**alpha-Muricholic acid**

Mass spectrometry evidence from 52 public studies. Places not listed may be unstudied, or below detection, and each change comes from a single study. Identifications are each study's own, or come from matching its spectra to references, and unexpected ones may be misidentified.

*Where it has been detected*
liver (Mus musculus)  11 studies
blood serum (Mus musculus)  10 studies
feces (Mus musculus)  9 studies
cecal contents (Mus musculus)  7 studies
feces (Homo sapiens)  3 studies
colon contents (Mus musculus)  2 studies
blood serum (Rattus norvegicus)  2 studies
liver (Rattus norvegicus)  2 studies
meconium (Homo sapiens)  1 study
heart left ventricle (Mus musculus)  1 study
intestinal contents (Mus musculus)  1 study
bile (Mus musculus)  1 study
colon (Mus musculus)  1 study
blood plasma (Mus musculus)  1 study
blood serum (Mus musculus with Babesia microti)  1 study
feces (Rattus norvegicus)  1 study
ileal contents (Rattus norvegicus)  1 study
cecal content (Rattus norvegicus)  1 study
jejunal contents (Sus scrofa)  1 study
jejunal contents (Sus scrofa with Limosilactobacillus reuteri)  1 study

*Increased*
constant light vs normal light, both on a Western diet [gallbladder bile of mice fed a Western diet]: 2.1× (n=3)
experimental NEC vs healthy control [blood serum of 13-day-old neonatal mice]: 31× (n=4)
high-fat diet vs normal chow [cecal contents of male ICR mice]: 3.5× (n=6)
Guanxinning tablet (600 mg/kg/d, 6 weeks) vs vehicle, both on a high-fat diet [cecal contents of male ICR mice]: 4× (n=6)
high-fat diet vs normal diet, 3 days [caecal content of male C57BL/6J mice]: 5.5× (n=4)
high-fat diet vs normal diet, 6 days [caecal content of male C57BL/6J mice]: 3.6× (n=5)
high-fat diet vs normal diet, 56 days [caecal content of male C57BL/6J mice]: 1.9× (n=5)
high-fat diet vs standard diet (18 weeks) [feces (colonic contents) of male Sprague-Dawley rats]: 23× (n=5)
NAFLD-inducing high-fat diet vs normal diet [feces of mice]: 3.6× (n=6)

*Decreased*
B. infantis YLGB-1496 low dose vs saline, both with experimental NEC [blood serum of 13-day-old neonatal mice]: 6.8× (n=4)
Envigo (hyperparasitemia-susceptible) vs Jackson (resistant) vendor mice [blood serum of 7-week-old female C57BL/6 mice]: 7.7× (n=6)
calorie restriction vs chow diet ad libitum (12 weeks) [cecal contents of male C57BL/6J mice]: 1.8× (n=6)
cholestatic jaundice vs healthy [feces of human infants]: 35× (n=16)
cholestatic jaundice vs impaired hepatic function [feces of human infants]: 35× (n=25)
antibiotic treatment vs untreated [feces of female C57BL/6J mice]: quantified only in control (n=8)
LPS-induced inflammation vs control [liver of male C57BL/6 mice]: 2.9× (n=6)
phytosterols (500 mg/kg/day, 13 weeks) vs vehicle, both on a high-fat diet [liver of male Sprague-Dawley rats with high-fat diet-induced hyperlipidemia]: 59× (n=6)